**Metabolites in the culture medium of glucose-limited Saccharomyces cerevisiae chemostats at a dilution rate of 0.07/h**

Diploid yeast strain FY1679 was grown in a glucose-limited chemostat with a defined mineral medium at a dilution rate of 0.07 per hour. At steady state in a chemostat the specific growth rate equals the dilution rate, so these cells were dividing slowly. Cell-free culture supernatant, the exometabolome, was profiled by gas chromatography-mass spectrometry after derivatization.

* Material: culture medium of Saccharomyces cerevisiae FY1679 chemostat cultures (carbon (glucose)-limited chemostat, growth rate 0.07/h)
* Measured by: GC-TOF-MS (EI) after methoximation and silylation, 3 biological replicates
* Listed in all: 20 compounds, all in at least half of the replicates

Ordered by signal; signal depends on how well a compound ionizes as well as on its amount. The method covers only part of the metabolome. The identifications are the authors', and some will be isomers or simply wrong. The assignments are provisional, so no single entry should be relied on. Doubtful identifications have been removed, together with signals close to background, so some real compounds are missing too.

name	detected in
2-Hydroxyglutaric acid	2/3
Glycerol	3/3
Phosphate	3/3
Citric acid	3/3
Uracil	3/3
Pyroglutamic acid	3/3
Trehalose	3/3
Palmitic acid	3/3
Glutamic acid	2/3
Citramalic acid	2/3
Aspartic acid	3/3
Glucose	3/3
Stearic acid	2/3
Succinic acid	2/3
Adenine	2/3
myo-Inositol 1-phosphate	3/3
Tryptophan	2/3
Lysine	2/3
Pantothenic acid	2/3
Glucose 6-phosphate	2/3

Phosphate comes largely from the mineral salts of the medium, and pantothenic acid is one of the vitamins supplied, so both reflect the feed as much as the cells. Glycerol is a typical yeast overflow product, and uracil, adenine and amino acids such as glutamic and aspartic acid were also detected in the medium.